Mouse liver metabolites across control, carbon tetrachloride injury and Malus hupehensis leaf extract pretreatment (HILIC negative-ion LC-MS)

Male C57BL/6J mice received saline or an extract of Malus hupehensis leaves (1.68 g/kg) by daily gavage for ten days. They were then injected intraperitoneally with olive oil alone or with carbon tetrachloride. Carbon tetrachloride is activated by cytochrome P450 2E1 to a trichloromethyl radical that drives lipid peroxidation and centrilobular necrosis. Malus hupehensis leaves are a traditional Chinese medicinal tea rich in the dihydrochalcones phlorizin and phloretin.

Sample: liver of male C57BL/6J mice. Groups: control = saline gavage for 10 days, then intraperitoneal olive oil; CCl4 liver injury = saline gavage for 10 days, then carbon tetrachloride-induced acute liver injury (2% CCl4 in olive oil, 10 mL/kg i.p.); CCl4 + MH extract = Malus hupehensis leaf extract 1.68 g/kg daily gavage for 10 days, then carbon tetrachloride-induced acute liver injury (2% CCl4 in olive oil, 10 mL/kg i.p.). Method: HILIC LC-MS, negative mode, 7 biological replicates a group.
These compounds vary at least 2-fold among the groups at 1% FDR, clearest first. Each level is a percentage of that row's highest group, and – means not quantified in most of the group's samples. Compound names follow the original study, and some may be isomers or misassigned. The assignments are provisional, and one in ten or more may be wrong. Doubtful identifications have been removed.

{"Name": "Kynurenic acid", "control": 100, "CCl4 liver injury": 30, "CCl4 + MH extract": 13}
{"Name": "Ophthalmic acid", "control": 27, "CCl4 liver injury": 100, "CCl4 + MH extract": 18}
{"Name": "3-Methyl-2-oxobutanoic acid", "control": 100, "CCl4 liver injury": 31, "CCl4 + MH extract": 24}
{"Name": "3-Hydroxybutyric acid", "control": 62, "CCl4 liver injury": 100, "CCl4 + MH extract": 34}
{"Name": "Ketoleucine", "control": 100, "CCl4 liver injury": 28, "CCl4 + MH extract": 22}
{"Name": "N-Acetylglutamic acid", "control": 58, "CCl4 liver injury": 100, "CCl4 + MH extract": 41}
{"Name": "LPS 20:4", "control": 100, "CCl4 liver injury": 97, "CCl4 + MH extract": 21}
{"Name": "Taurochenodeoxycholic acid", "control": 68, "CCl4 liver injury": 48, "CCl4 + MH extract": 100}
{"Name": "Lauric acid", "control": 91, "CCl4 liver injury": 100, "CCl4 + MH extract": 47}
{"Name": "Pyridoxal", "control": 44, "CCl4 liver injury": 100, "CCl4 + MH extract": 83}
{"Name": "LPE 18:2", "control": 100, "CCl4 liver injury": 64, "CCl4 + MH extract": 35}
{"Name": "LPS 18:1", "control": 85, "CCl4 liver injury": 100, "CCl4 + MH extract": 47}
{"Name": "Citric acid", "control": 84, "CCl4 liver injury": 100, "CCl4 + MH extract": 37}
{"Name": "Glutathione", "control": 34, "CCl4 liver injury": 78, "CCl4 + MH extract": 100}
{"Name": "Malonic acid", "control": 96, "CCl4 liver injury": 39, "CCl4 + MH extract": 100}

The branched-chain keto acids ketoleucine and 3-methyl-2-oxobutanoic acid, and kynurenic acid, are highest in control livers. Ophthalmic acid peaks in injured livers without extract. Glutathione and taurochenodeoxycholic acid peak in extract-pretreated livers.